## Named metabolites in leaves of vegetative Peucedanum praeruptorum

Peucedanum praeruptorum is an Apiaceae herb used in Chinese medicine for the coumarins of its root. Leaves of garden-grown plants before flowering were extracted in methanol and analysed by untargeted liquid chromatography–mass spectrometry in positive ion mode, with compounds named by spectral library matching. Intensities depend on ionization as well as amount.

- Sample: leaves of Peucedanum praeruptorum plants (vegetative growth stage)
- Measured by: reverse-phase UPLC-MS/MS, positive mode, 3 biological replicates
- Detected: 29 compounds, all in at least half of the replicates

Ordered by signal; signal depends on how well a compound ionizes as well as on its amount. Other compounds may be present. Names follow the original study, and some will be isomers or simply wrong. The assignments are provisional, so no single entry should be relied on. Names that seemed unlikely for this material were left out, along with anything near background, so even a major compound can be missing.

- Adenosine
- 4-Hydroxycinnamic acid
- Psoralen
- Pipecolic acid
- Trigonelline
- Columbianetin
- 5'-Methylthioadenosine
- Pro-Leu
- Guanine
- Isoleucine
- Marmesin
- Ferulic acid
- 3,4-Dihydroxybenzaldehyde
- Val-Pro
- Adenine
- Deoxyadenosine
- Methionine
- Skimmin
- Sinapic acid
- Peucedanol
- 2-Aminoadipic acid
- Rutin
- Spermidine
- Isoquercitrin
- FMN
- Thymidine
- 7-Demethylsuberosin
- AMP
- Inosine

4-Hydroxycinnamic acid, the phenylpropanoid that leads to coumarins, is the second-strongest named signal after adenosine. Psoralen and columbianetin are prominent. The flavonol glycosides rutin and isoquercitrin are also detected.